Polar metabolites in Escherichia coli clinical isolate MS14386 after 2 h in RPMI 1640 medium

This Escherichia coli strain was isolated from the blood of a patient with sepsis. It was grown overnight in rich broth, then moved into RPMI 1640 medium for two hours before rapid chilling, washing and extraction. Polar metabolites were derivatized and measured by targeted GC-MS/MS. RPMI-incubated cells are the baseline for a comparison with human serum exposure.

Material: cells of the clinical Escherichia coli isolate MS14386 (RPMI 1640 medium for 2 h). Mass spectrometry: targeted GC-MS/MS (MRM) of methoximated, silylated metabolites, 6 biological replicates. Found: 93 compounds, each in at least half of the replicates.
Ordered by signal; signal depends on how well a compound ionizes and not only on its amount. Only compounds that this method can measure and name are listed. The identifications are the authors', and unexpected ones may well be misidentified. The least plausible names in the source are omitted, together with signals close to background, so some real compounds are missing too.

1. Phosphate
2. Trehalose
3. Alanine
4. Maltose
5. Succinic acid
6. Valine
7. Glucose
8. Isoleucine
9. Glutamic acid
10. Glucose 6-phosphate
11. Leucine
12. Dimethylglycine
13. Aspartic acid
14. Nicotinamide
15. Uracil
16. Phenylalanine
17. Tyrosine
18. Glycine
19. Lactic acid
20. Adenine
21. Glycerol 3-phosphate
22. Glyceric acid
23. Proline
24. Hypoxanthine
25. 2-Aminoadipic acid
26. Pantothenic acid
27. Uridine
28. Cysteine
29. Xanthine
30. Ribose 5-phosphate
31. Palmitic acid
32. Dihydroxyacetone phosphate
33. 2-Phosphoglyceric acid
34. Glycolic acid
35. beta-Alanine
36. Stearic acid
37. Nicotinic acid
38. Fumaric acid
39. Mannose 6-phosphate
40. Mannitol
41. Serine
42. N-Acetylmannosamine
43. Fructose
44. Phosphoenolpyruvic acid
45. Pyruvic acid
46. Caproic acid
47. Myristic acid
48. 2-Aminopimelic acid
49. 2-Hydroxyglutaric acid
50. Threonine
51. Glycerol 2-phosphate
52. Malic acid
53. Citric acid
54. Thymine
55. Ribose
56. Fructose 1-phosphate [detected in 4 of 6]
57. Lauric acid
58. Inosine [detected in 4 of 6]
59. Cytosine
60. Glutaric acid
61. Homocysteine
62. 4-Hydroxybenzoic acid
63. Cadaverine
64. Citramalic acid
65. Ethanolamine
66. Mesaconic acid
67. Methionine
68. Phenylacetic acid
69. 2-Oxoglutaric acid
70. Arginine
71. Phenyllactic acid
72. Sedoheptulose 7-phosphate [detected in 4 of 6]
73. myo-Inositol
74. Caprylic acid
75. Adenosine
76. Arabinose
77. Palmitoleic acid
78. Guanine
79. Heptadecanoic acid
80. 3-Hydroxybutyric acid
81. Oleic acid
82. Acetylglycine
83. Dihydrouracil
84. Thymidine
85. 2-Hydroxy-3-methylbutyric acid
86. 4-Aminobenzoic acid
87. Erythritol
88. Methylsuccinic acid
89. N6-Acetyllysine
90. 1-Hexadecanol
91. Homoserine
92. Lysine [detected in 5 of 6]
93. cis-Aconitic acid [detected in 4 of 6]

Besides phosphate and trehalose, the sugars maltose and glucose rank high, alongside alanine, succinate and valine. RPMI 1640 contains glucose, so some of the free sugar probably reflects uptake from the medium. The order is approximate because detector response differs between compounds.